## HexCer 18:1;O2/26:1

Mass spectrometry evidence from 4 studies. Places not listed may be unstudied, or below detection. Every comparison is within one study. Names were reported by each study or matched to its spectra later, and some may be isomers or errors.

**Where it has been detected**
* blood serum (Homo sapiens) [2 studies]
* EO771 cells (Mus musculus) [1 study]
* bone marrow-derived megakaryocytes (Mus musculus) [1 study]

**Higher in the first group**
* megakaryocytes differentiated in culture with thrombopoietin from bone marrow cells of adult C57BL/6J mice; day 3 vs day 1 of megakaryocyte differentiation: 4.5-fold (n=3)
* megakaryocytes differentiated in culture with thrombopoietin from bone marrow cells of adult C57BL/6J mice; day 7 vs day 1 of megakaryocyte differentiation: 3.2-fold (n=3)